Small-molecule profile of unfermented cow milk by flow-injection mass spectrometry

Cow milk was sampled before inoculation as the starting material for a kefir fermentation study. Extracts were analysed by flow-injection time-of-flight mass spectrometry in negative mode, with compounds annotated by accurate mass alone, so isomers such as different hexoses or hexose phosphates cannot be told apart.

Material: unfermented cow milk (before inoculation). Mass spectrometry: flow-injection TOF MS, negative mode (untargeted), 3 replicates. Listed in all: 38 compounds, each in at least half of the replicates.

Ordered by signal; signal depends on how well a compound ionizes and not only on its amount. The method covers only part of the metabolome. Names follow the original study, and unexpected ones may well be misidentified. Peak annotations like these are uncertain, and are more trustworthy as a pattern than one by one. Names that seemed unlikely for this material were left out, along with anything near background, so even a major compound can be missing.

rank	compound
1	Glucose 6-phosphate
2	Glucose
3	Hippuric acid
4	Glycerophosphoethanolamine
5	Uric acid
6	Orotic acid
7	3-Methyl-2-oxobutanoic acid
8	Malic acid
9	Pantothenic acid
10	Lactic acid
11	N-Acetylneuraminic acid
12	Glutamic acid
13	Gluconic acid
14	Acetic acid
15	Caprylic acid
16	Creatinine
17	Succinic acid
18	Pyruvic acid
19	Glycerol 3-phosphate
20	3-Phosphoglyceric acid
21	Leucine
22	3-Hydroxybutyric acid
23	Ketoleucine
24	Allantoin
25	Phosphoenolpyruvic acid
26	Inosine
27	Aspartic acid
28	Lysine
29	2-Oxoglutaric acid
30	Proline
31	Phenylalanine
32	Riboflavin
33	Ornithine
34	Glutamine
35	Arginine
36	2-Isopropylmalic acid
37	AMP
38	Tryptophan

Alongside sugars and sugar phosphates, known bovine milk constituents such as hippuric acid, orotic acid and N-acetylneuraminic acid rank high. Medium-chain fatty acids like caprylic acid reflect milk fat. Ranks follow ion intensity, which depends on how readily each compound ionizes as well as on its amount.